## Metabolites annotated in human urine from an older-adult dementia cohort by reversed-phase UPLC-MS (positive mode)

Spot urine was taken at recruitment from older adults in a longitudinal dementia biomarker cohort, which included people with Alzheimer's disease, people with mild cognitive impairment and cognitively unaffected controls. The samples were profiled by reversed-phase liquid chromatography coupled to time-of-flight mass spectrometry in positive ion mode, which retains less polar small molecules than hydrophilic interaction chromatography. Annotations were based on matches to reference standards or public spectral libraries.

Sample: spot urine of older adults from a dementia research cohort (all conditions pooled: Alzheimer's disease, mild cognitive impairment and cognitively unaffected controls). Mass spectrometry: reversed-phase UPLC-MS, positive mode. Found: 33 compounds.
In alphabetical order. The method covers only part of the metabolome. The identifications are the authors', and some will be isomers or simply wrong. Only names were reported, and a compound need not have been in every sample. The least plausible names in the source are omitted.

1-Methyladenosine
1-Methyluric acid
18-Hydroxycortisol
2-Furoylglycine
4-Pyridoxic acid
5'-Methylthioadenosine
5-Hydroxyindoleacetic acid
7-Methylguanine
Acetaminophen
Acetaminophen glucuronide
Caffeine
CAR 2:0
CAR 4:0
CAR 8:1
Hypoxanthine
Indole-3-acetic acid
Indole-3-acetic acid-O-glucuronide
Indoleacetyl glutamine
Kynurenic acid
Kynurenine
N-Acetylaspartylglutamic acid
N2,N2-Dimethylguanosine
N4-Acetylcytidine
Pantothenic acid
Paraxanthine
Pseudouridine
Tetrahydropentoxyline
Theobromine
Tryptophan
Tyrosine
Uric acid
Urocanic acid
Xanthurenic acid

Tryptophan and several of its metabolites were annotated, including kynurenine, kynurenic acid, xanthurenic acid, 5-hydroxyindoleacetic acid and indole-3-acetic acid along with its conjugates. Several names are of dietary or drug origin: caffeine and its metabolites paraxanthine, theobromine and 1-methyluric acid, furoylglycine from heated foods, and acetaminophen with its glucuronide. Because these come from what participants ate or took, their presence varies between individuals.